# Betaine aldehyde

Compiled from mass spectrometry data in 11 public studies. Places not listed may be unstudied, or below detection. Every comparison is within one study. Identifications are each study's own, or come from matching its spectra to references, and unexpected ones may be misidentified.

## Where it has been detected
* liver (Mus musculus)  4 studies
* taproot (Beta vulgaris)  1 study
* HEK293 cells (Homo sapiens)  1 study
* patient-derived xenograft tumor (Homo sapiens with Mus musculus)  1 study
* breast tumor (Homo sapiens)  1 study
* colon (Macaca fascicularis)  1 study
* placenta (Mus musculus)  1 study
* cerebral cortex (Mus musculus)  1 study
* heart (Mus musculus)  1 study
* brain (Mus musculus)  1 study

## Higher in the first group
* mid-brain segment including basal ganglia of C57BL/6 mice; postnatal day 56 vs postnatal day 21, vehicle-treated: 1.9× (n=6)
* liver of adult male C57BL/6J mice; high-fat diet vs standard diet, NQO1 transgenic: 2.7× (n=5)
* taproots of greenhouse-grown sugarbeet (Beta vulgaris) plants; 120 d storage at 5 °C vs at harvest: 1.8× (n=6)
* taproots of greenhouse-grown sugarbeet (Beta vulgaris) plants; 40 d storage at 12 °C vs at harvest: 1.9× (n=6)
* taproots of greenhouse-grown sugarbeet (Beta vulgaris) plants; 120 d storage at 12 °C vs at harvest: 2.4× (n=6)